Metabolites in livers of control-diet Lewis rats before transplantation (positive-ion LC-MS)

Livers were taken from male Lewis rats fed a methionine- and choline-sufficient control diet for about four weeks, at the start of cold ischemia just before use as grafts in orthotopic liver transplantation. This diet is the matched control for the methionine-choline deficient diet used to induce fatty liver. Metabolites were extracted in cold methanol and profiled by reversed-phase UHPLC-MS/MS in positive ion mode.

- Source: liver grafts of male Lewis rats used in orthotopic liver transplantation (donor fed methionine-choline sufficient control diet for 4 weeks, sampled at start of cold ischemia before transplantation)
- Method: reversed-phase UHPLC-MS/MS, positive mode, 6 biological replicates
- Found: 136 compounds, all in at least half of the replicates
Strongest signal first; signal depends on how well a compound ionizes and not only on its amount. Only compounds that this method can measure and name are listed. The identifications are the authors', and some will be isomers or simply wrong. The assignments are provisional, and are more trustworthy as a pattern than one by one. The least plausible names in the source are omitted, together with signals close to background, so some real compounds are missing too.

- Nicotinamide
- Glutathione disulfide
- Glutathione
- CAR 2:0
- CAR 18:2
- Hypoxanthine
- CAR 18:1
- Tryptophan
- Glutamine
- Phenylalanine
- Glutamic acid
- Creatine
- 4-Guanidinobutanoic acid
- Choline
- Carnitine
- LPE 20:4
- Inosine
- CAR 20:4
- MG 18:1
- Xanthine
- Isoleucine
- Phosphocholine
- CAR 16:0
- Acetylcholine
- FA 22:5
- Tyrosine
- CAR 16:1
- LPE 18:2
- Pantothenic acid
- AMP
- Proline
- PC 18:0_20:5
- LPC 22:6
- CAR 3:0
- Ergothioneine
- LPE 18:1
- Lysine
- Cys-Gly
- Docosapentaenoic acid
- gamma-Glu-Leu
- Methionine
- Threonine
- Phenylacetylglycine
- Adenosine
- Dihomo-gamma-linolenic acid
- 3-Hydroxyanthranilic acid
- LPE 18:0
- 5-Methyluridine
- LPC 15:0
- LPC 18:3
- Pipecolic acid
- Ornithine
- Nicotinic acid
- Cytidine
- Serine
- 6-Phosphogluconic acid
- CAR 14:1
- CAR 18:0
- Uracil
- LPE 22:5
- Creatinine
- Sphingosine
- 5'-Methylthioadenosine
- Riboflavin
- Citrulline
- Palmitoylethanolamide
- 1-Methylnicotinamide
- 5-Methyltetrahydrofolic acid
- Aminobutyric acid
- Phosphocreatine
- LPE 16:1
- N6,N6,N6-Trimethyllysine
- Deoxycytidine
- N1-Methyl-4-pyridone-3-carboxamide
- S-Adenosylhomocysteine
- LPE 22:4
- IMP
- NAD+
- Gly-Leu
- GMP
- Guanine
- LPE 20:3
- Phosphoethanolamine
- N-Acetylarginine
- Hippuric acid
- Spermine
- NADP+
- 1-Methylhistidine
- Oleoyl ethanolamide
- Leu-Pro
- Hydroxyproline
- Gly-Pro
- Aspartic acid
- Citric acid
- Asparagine
- Glucosamine 6-phosphate
- Pyridoxal 5'-phosphate
- CAR 10:1
- CAR 10:0
- Corticosterone
- CMP
- Saccharopine
- NMN
- Thiamine
- UMP
- Val-Phe
- 3-Methylhistidine
- Thiamine monophosphate
- 5-Hydroxyindoleacetic acid
- Arginine
- Ala-Lys
- CAR 6:0
- Hypotaurine
- Kynurenine
- Gly-Tyr
- Deoxycholic acid
- Indole-3-acetic acid
- Kynurenic acid
- Biotin
- Thr-Leu
- Asp-Phe
- Taurochenodeoxycholic acid
- Gly-Phe
- CDP-choline
- Fructose 1,6-bisphosphate
- Pseudouridine
- Biliverdin
- Cystathionine
- UDP-N-acetylglucosamine
- Fructose 6-phosphate
- N2,N2-Dimethylguanosine
- Bilirubin
- PE 18:2_18:2
- Gondoic acid
- N8-Acetylspermidine
- PC 18:1_18:1

Nicotinamide, reduced and oxidized glutathione, and a series of acylcarnitines from acetylcarnitine to long-chain species rank high, reflecting the liver's NAD metabolism, antioxidant capacity and fatty acid oxidation. Choline, phosphocholine and carnitine are also well detected. Ionization efficiency differs between compounds, so intensities do not rank concentrations.